Metabolites detected in human serum by negative-mode pseudotargeted LC-MS/MS, moyamoya patients and controls

Serum was taken from people with moyamoya disease, a progressive narrowing of the internal carotid arteries at the base of the brain, and from healthy controls. Patients were of the ischemic or the hemorrhagic type. Metabolites were profiled by pseudotargeted reverse-phase liquid chromatography with multiple-reaction monitoring in negative ion mode, where transitions are first chosen from high-resolution scans and then measured on a triple quadrupole. This list names what was detected across all groups together.

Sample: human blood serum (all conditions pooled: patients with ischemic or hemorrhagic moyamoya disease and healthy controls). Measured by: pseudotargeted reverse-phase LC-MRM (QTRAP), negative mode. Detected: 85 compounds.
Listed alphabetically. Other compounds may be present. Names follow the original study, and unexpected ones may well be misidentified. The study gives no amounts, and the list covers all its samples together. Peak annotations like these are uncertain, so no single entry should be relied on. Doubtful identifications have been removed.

  1-Methylguanine
  1-Methylxanthine
  13-HODE
  3-Carboxy-4-methyl-5-pentyl-2-furanpropanoic acid
  3-Hydroxybutyric acid
  3-Methyl-2-oxovaleric acid
  4-Ethylphenyl sulfate
  4-Hydroxyphenyllactic acid
  4-Pyridoxic acid
  9,10-DiHOME
  Arachidonic acid
  Azelaic acid
  Biliverdin
  Catechol sulfate
  Cholic acid
  Citric acid
  CMPF
  Creatinine
  Cytidine
  Deoxycholic acid
  Dodecanedioic acid
  FA 20:5
  FA 24:1
  gamma-Glu-Leu
  gamma-Glu-Phe
  Glu-Val
  Glutamic acid
  Glutaric acid
  Glycerol 3-phosphate
  Glycochenodeoxycholic acid
  Glycocholic acid
  Glycodeoxycholic acid
  Hexadecanedioic acid
  Hippuric acid
  Histidine
  Hydroxyproline
  Indoleacrylic acid
  Indoxyl sulfate
  Lactic acid
  Lignoceric acid
  Linoleic acid
  LPA 18:1
  LPA 20:4
  LPC 14:0
  LPC 16:0
  LPC 16:1
  LPC 18:2
  LPC 18:3
  LPC 20:1
  LPC 20:3
  LPC 20:4
  LPC 20:5
  LPC 22:5
  LPC 22:6
  LPE 16:0
  LPE 18:2
  LPE 20:4
  LPE 22:6
  LPI 18:1
  LPI 18:2
  LPI 20:4
  Malic acid
  Methionine
  N-Acetyllysine
  N-Acetylneuraminic acid
  p-Cresol sulfate
  Paraxanthine
  Phenylacetylglutamine
  Phenylacetylglycine
  Phenylalanine
  Phosphate
  PI 34:2
  Pipecolic acid
  Pregnenolone sulfate
  Proline
  Pyroglutamic acid
  Pyruvic acid
  S1P
  Succinic acid
  Taurochenodeoxycholic acid
  Taurodeoxycholic acid or Tauroursodeoxycholic acid
  Tryptophan
  Tyrosine
  Uric acid
  Uridine

Several classes of serum metabolites appear here. They include primary and conjugated bile acids, lysophospholipids (LPC, LPE, LPI and LPA species), and dicarboxylic and oxidized fatty acids such as 9,10-DiHOME and 13-HODE. Gut microbial co-metabolites are also present, including indoxyl sulfate, p-cresol sulfate, 4-ethylphenyl sulfate and phenylacetylglutamine, and caffeine metabolites such as paraxanthine and 1-methylxanthine reflect diet.